## Polar metabolites in dorsal skin and liver of nude mice after topical resveratrol in four vehicles

Nude mice had 1 mg of resveratrol applied to their backs in one of four vehicles: ethanol, hydrophilic ointment, macrogol (polyethylene glycol) or carboxymethylcellulose gel. Matching groups received each vehicle alone. After 4 h, dorsal skin and liver were collected, and polar metabolites were profiled by hydrophilic-interaction LC-MS in positive ion mode. Resveratrol is a plant polyphenol that is rapidly converted into sulfate and glucuronide conjugates in the body.

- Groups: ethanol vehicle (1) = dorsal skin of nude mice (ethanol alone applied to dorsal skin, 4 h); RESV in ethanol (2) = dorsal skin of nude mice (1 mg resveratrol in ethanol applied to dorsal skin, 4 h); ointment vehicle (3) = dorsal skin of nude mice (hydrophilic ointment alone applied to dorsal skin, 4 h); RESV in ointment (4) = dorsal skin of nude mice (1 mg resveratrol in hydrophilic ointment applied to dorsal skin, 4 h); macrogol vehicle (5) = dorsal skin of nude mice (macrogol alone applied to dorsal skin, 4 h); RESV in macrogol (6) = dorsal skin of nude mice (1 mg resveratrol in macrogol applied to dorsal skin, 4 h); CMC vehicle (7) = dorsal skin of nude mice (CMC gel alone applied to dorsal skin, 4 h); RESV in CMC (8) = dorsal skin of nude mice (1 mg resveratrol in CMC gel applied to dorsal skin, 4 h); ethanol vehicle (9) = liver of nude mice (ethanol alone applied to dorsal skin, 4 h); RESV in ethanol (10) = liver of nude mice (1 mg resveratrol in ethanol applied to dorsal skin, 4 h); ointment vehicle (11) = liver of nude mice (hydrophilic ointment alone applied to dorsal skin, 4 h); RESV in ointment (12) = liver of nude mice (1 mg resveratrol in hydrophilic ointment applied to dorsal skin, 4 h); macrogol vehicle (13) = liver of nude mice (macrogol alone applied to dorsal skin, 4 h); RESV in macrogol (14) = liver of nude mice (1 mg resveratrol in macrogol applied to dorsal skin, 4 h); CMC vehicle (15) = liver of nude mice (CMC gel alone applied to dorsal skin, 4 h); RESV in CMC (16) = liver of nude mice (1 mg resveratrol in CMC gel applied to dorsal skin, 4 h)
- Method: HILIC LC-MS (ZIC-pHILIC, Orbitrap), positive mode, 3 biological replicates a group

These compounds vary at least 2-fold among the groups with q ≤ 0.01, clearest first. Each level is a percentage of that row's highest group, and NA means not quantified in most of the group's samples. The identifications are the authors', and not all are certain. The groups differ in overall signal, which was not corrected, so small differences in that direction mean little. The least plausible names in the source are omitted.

metabolite,ethanol vehicle (1),RESV in ethanol (2),ointment vehicle (3),RESV in ointment (4),macrogol vehicle (5),RESV in macrogol (6),CMC vehicle (7),RESV in CMC (8),ethanol vehicle (9),RESV in ethanol (10),ointment vehicle (11),RESV in ointment (12),macrogol vehicle (13),RESV in macrogol (14),CMC vehicle (15),RESV in CMC (16)
AMP,<1,<1,<1,<1,<1,<1,<1,<1,84,95,75,91,87,100,82,91
GMP,<1,<1,<1,<1,<1,<1,<1,<1,69,81,68,82,82,100,82,89
ADP,<1,<1,<1,<1,<1,<1,<1,<1,86,86,84,96,92,97,88,100
UMP,1,1,1,1,1,1,<1,2,81,91,74,96,82,83,81,100
Ophthalmic acid,2,2,2,2,1,1,2,1,49,51,69,68,95,69,38,100
GDP,2,3,1,3,2,1,1,1,84,81,71,99,88,100,68,94
UDP,4,3,5,3,4,4,5,4,77,96,83,79,93,100,74,99
Glutathione disulfide,7,7,7,7,7,8,7,7,90,91,92,96,91,100,77,98
Arginine,79,95,74,67,94,100,77,88,7,6,6,5,6,6,4,6
Glycerol 2-phosphate,7,5,6,5,5,8,5,5,74,75,72,86,84,100,56,83
N-Acetylglutamic acid,6,4,4,4,4,6,4,5,63,68,71,100,76,100,71,87
Argininosuccinic acid,82,100,77,72,89,89,69,59,3,4,5,3,4,5,3,3
IMP,2,3,<1,<1,2,1,2,2,63,59,71,100,89,70,58,81
NAD+,10,5,9,8,9,9,9,8,100,80,69,97,67,86,71,55
CAR 3:0,9,10,10,11,12,13,11,12,95,100,78,72,46,50,55,89
Creatine,98,87,93,90,97,100,95,87,10,16,11,14,13,17,15,16
Nicotinamide,17,17,17,17,17,18,15,15,86,100,76,76,91,85,70,87
Glycerophosphocholine,12,10,12,14,14,16,15,15,81,86,91,71,100,86,54,70
CDP-choline,14,14,15,11,15,15,16,15,65,72,65,73,66,100,71,84
ATP,19,7,16,14,14,13,15,13,75,88,79,87,100,99,66,95
S-Adenosylhomocysteine,15,13,14,13,16,16,14,15,59,86,82,82,74,100,53,76
3-Carboxypropyl trimethylammonium,15,13,15,19,17,20,17,15,64,83,66,99,87,100,55,61
Aspartic acid,13,15,21,18,16,21,16,16,67,68,100,67,58,83,52,82
Asparagine,82,74,79,75,88,100,89,85,17,17,25,15,19,27,13,22
Ergothioneine,20,17,16,17,18,19,19,16,87,100,45,69,64,73,76,84
S-Adenosylmethionine,19,17,24,26,22,24,22,20,69,56,100,86,78,96,61,86
GTP,20,13,19,20,18,18,17,17,84,84,77,100,92,98,65,79
Adenine,20,10,15,16,17,16,18,17,50,59,74,80,67,72,72,100
CAR 10:0,17,7,19,12,6,8,15,16,100,98,58,38,15,32,76,86
"Fructose 1,6-bisphosphate",7,7,6,10,8,7,6,7,90,68,100,42,42,31,27,29
Stachydrine,21,18,20,20,22,22,21,19,84,100,56,53,38,47,47,49
NADP+,15,9,14,15,12,11,10,13,91,100,54,86,43,85,100,35
Serine,92,88,80,72,96,100,82,84,30,31,39,43,33,37,27,36
Ornithine,36,45,31,26,29,32,34,23,70,77,80,100,73,83,65,77
1-Methyladenosine,20,19,21,19,24,19,23,16,74,100,36,53,28,33,38,39
Methionine,94,92,75,94,89,100,77,81,28,26,52,35,47,53,30,42
CAR 6:0,21,15,23,21,26,25,22,23,90,100,42,54,30,33,29,67
CAR 12:0,74,23,100,67,11,10,72,79,72,84,59,47,15,45,82,94
Uridine,33,33,42,42,38,40,36,36,88,100,89,77,67,47,54,82
Tyrosine,96,90,88,100,89,83,87,68,44,36,51,29,41,58,30,49
CAR 4:0,27,23,31,29,39,35,33,28,83,100,44,68,33,24,39,68
UTP,35,16,40,34,36,26,28,32,51,65,72,73,100,72,43,73
Uracil,36,33,41,43,38,39,39,36,84,100,85,72,67,49,49,91
Creatinine,100,91,88,79,95,95,78,76,64,69,37,55,82,88,61,58
CTP,84,41,100,81,100,81,89,83,29,36,37,56,56,88,49,52
Methyllysine,83,96,98,100,95,96,85,60,59,63,49,68,57,69,50,59
Phenylalanine,43,45,45,45,49,55,44,46,45,41,51,43,74,100,39,55

The main contrast is between tissues. Nucleotide monophosphates (AMP, GMP, UMP) are near the detection floor in skin but high in every liver group. Creatine, arginine, argininosuccinate, serine and asparagine are highest in skin. Within each tissue, levels are broadly similar with and without resveratrol, though short-chain acylcarnitines, 1-methyladenosine and stachydrine run higher in livers from the two ethanol groups, which may reflect the separately treated cohorts of mice.